== Myristoylglycine ==

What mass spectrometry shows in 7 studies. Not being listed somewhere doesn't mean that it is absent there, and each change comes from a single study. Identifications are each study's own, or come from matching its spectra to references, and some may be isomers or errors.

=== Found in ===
- blood plasma (Homo sapiens)	3 studies
- feces (Mus musculus)	3 studies
- feces (Mus musculus with Romboutsia ilealis)	1 study
- blood serum (Rattus norvegicus)	1 study